**Polar metabolites and lipids in human left atrial appendage tissue with low myocardial micro(nano)plastic burden (1 to 135 of 271)**

Left atrial appendage tissue was taken from cardiac surgery patients before cardiopulmonary bypass and surgical ablation, then snap-frozen. Patients were grouped by how much micro- and nanoplastic was found in their heart muscle, and this page covers the low-burden group. Polar metabolites were extracted in methanol, acetonitrile and water and profiled by HILIC liquid chromatography with high-resolution mass spectrometry in positive and negative ion modes, with annotation by accurate mass and, where available, fragment spectra.

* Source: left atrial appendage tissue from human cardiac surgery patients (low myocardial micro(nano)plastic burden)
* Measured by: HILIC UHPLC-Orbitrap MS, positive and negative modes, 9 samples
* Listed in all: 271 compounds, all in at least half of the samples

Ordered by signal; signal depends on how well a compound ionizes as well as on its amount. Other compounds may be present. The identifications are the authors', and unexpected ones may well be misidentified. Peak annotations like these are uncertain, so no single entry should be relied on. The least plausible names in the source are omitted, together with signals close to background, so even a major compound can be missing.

| Rank | Compound |
| --- | --- |
| 1 | Lactic acid |
| 2 | Histidine |
| 3 | SM 34:1;O2 |
| 4 | CAR 2:0 |
| 5 | Hypoxanthine |
| 6 | Oleic acid |
| 7 | Linoleic acid |
| 8 | Choline |
| 9 | Creatine |
| 10 | LPC 16:0 |
| 11 | Arachidonic acid |
| 12 | SM 18:1;O2/18:0 |
| 13 | PE P-16:0/20:4 |
| 14 | Pyruvic acid |
| 15 | Sorbitol |
| 16 | PE P-18:1/20:4 |
| 17 | Uridine |
| 18 | Creatinine |
| 19 | Adenosine |
| 20 | Palmitic acid |
| 21 | Arginine |
| 22 | Stearic acid |
| 23 | SM 18:1;O2/24:1 |
| 24 | Inosine |
| 25 | PC O-16:0/20:4 |
| 26 | Phosphocholine |
| 27 | Leucine |
| 28 | PE 16:0_20:4 |
| 29 | LPC 18:2 |
| 30 | LPE 18:0 |
| 31 | Phenol sulfate |
| 32 | PC 16:0_16:0 |
| 33 | CAR 4:0 |
| 34 | PC 16:0_20:5 |
| 35 | CAR 18:1 |
| 36 | CAR 16:0 |
| 37 | Alanine |
| 38 | FA 22:6 |
| 39 | PE 18:0_20:4 |
| 40 | LPC 18:1 |
| 41 | Phenylalanine |
| 42 | PC 16:0_20:4 |
| 43 | PC 18:1_18:1 |
| 44 | Carnitine |
| 45 | Proline |
| 46 | AMP |
| 47 | CAR 3:0 |
| 48 | CAR 18:0 |
| 49 | LPC 20:4 |
| 50 | p-Cresol sulfate |
| 51 | CAR 18:2 |
| 52 | 2-Hydroxybutyric acid |
| 53 | Palmitoleic acid |
| 54 | Tryptophan |
| 55 | PG 16:0_18:1 |
| 56 | PE P-18:0/22:4 |
| 57 | N-Acetylaspartic acid |
| 58 | Citric acid |
| 59 | alpha-Linolenic acid |
| 60 | PE P-16:0/22:6 |
| 61 | PC 18:0_18:1 |
| 62 | PE 16:0_18:1 |
| 63 | SM 18:1;O2/22:0 |
| 64 | Valine |
| 65 | PE 16:0_22:6 |
| 66 | ADMA |
| 67 | PE P-18:1_18:1 |
| 68 | PG 16:0_18:2 |
| 69 | Glycerophosphocholine |
| 70 | LPE P-16:0 |
| 71 | LPC P-16:0 |
| 72 | FA 22:4 |
| 73 | Phosphoethanolamine |
| 74 | CAR 6:0 |
| 75 | FA 20:2 |
| 76 | CAR 5:0 |
| 77 | CAR 16:1 |
| 78 | 3-Hydroxybutyric acid |
| 79 | Carnosine |
| 80 | Guanosine |
| 81 | Methionine |
| 82 | PC 18:0_22:6 |
| 83 | Cer 18:1;O2/16:0 |
| 84 | Dehydroepiandrosterone sulfate |
| 85 | Lysine |
| 86 | PE 18:0_22:6 |
| 87 | LPC P-18:1 |
| 88 | Myristic acid |
| 89 | Sphingosine |
| 90 | Pyroglutamic acid |
| 91 | LPE 18:1 |
| 92 | Leu-Ile |
| 93 | Xanthine |
| 94 | Malic acid |
| 95 | Ala-Leu |
| 96 | LPC O-18:1 |
| 97 | Glucose 6-phosphate |
| 98 | EPA |
| 99 | 1-Methylnicotinamide |
| 100 | 2-Hydroxy-3-methylbutyric acid |
| 101 | Guanine |
| 102 | Tyrosine |
| 103 | Indoxyl sulfate |
| 104 | CAR 14:1 |
| 105 | 2-Oxoglutaric acid |
| 106 | Adenine |
| 107 | PI 16:0_20:3 |
| 108 | Capric acid |
| 109 | PE 18:0_18:2 |
| 110 | Lauric acid |
| 111 | LPC 22:6 |
| 112 | LPC 17:0 |
| 113 | PG 18:1_18:1 |
| 114 | Threonine |
| 115 | Ile-Phe |
| 116 | Pantothenic acid |
| 117 | Pro-Leu |
| 118 | PS 18:0_20:4 |
| 119 | PC 16:0_22:6 |
| 120 | PE 16:0_18:2 |
| 121 | Heptadecanoic acid |
| 122 | PC 38:5 |
| 123 | Leu-Val |
| 124 | 2-Oxobutanoic acid |
| 125 | LPC O-16:0 |
| 126 | Pantetheine |
| 127 | Ketoleucine |
| 128 | LPC 16:1 |
| 129 | NAD+ |
| 130 | PC O-16:0/22:6 |
| 131 | Phosphate |
| 132 | LPC 22:5 |
| 133 | Ribulose 5-phosphate |
| 134 | His-Ile |
| 135 | LPC 14:0 |

Lactic acid leads the list, which fits heart muscle and may also reflect glycolysis continuing after excision. Energy-related compounds typical of myocardium are prominent, including creatine, hypoxanthine, adenosine, free carnitine and a series of acylcarnitines from acetylcarnitine to long-chain species, alongside membrane sphingomyelins, plasmalogen ethanolamine lipids and lysophosphatidylcholines. The tissue holds blood, so circulating compounds such as phenol sulfate, p-cresol sulfate and dehydroepiandrosterone sulfate are likely to come partly from plasma.